Title: Metabolites identified in Saccharomyces cerevisiae BY4741 cell extracts by reverse-phase LC-MS in positive ion mode

Cells of the laboratory yeast strain BY4741 were grown for 24 hours in synthetic complete medium, quenched in cold methanol and extracted with boiling ethanol. The extracts were run on a C18 column with positive-mode high-resolution mass spectrometry. These measurements served as a reference for a fast solid-phase extraction and ion-mobility workflow.

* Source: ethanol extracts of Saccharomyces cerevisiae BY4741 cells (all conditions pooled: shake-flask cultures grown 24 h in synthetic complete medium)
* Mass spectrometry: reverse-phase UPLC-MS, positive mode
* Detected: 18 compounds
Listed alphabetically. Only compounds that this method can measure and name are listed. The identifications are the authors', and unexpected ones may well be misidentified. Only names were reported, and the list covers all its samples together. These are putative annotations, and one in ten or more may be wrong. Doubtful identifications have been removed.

* 5'-Methylthioadenosine
* Adenosine
* ADP
* AMP
* Arginine
* Choline
* Glutamic acid
* Glutamine
* Glutathione
* Glycerophosphocholine
* Guanosine
* Phenylalanine
* Phytosphingosine
* Sphinganine
* Thiamine
* Tryptophan
* Tryptophol
* Tyrosine

Phytosphingosine and sphinganine are sphingoid bases typical of yeast sphingolipid synthesis. Tryptophol is a fusel alcohol that yeast makes from tryptophan. Thiamine and several amino acids are also ingredients of the growth medium, so some of their signal may come from medium carried over with the cells.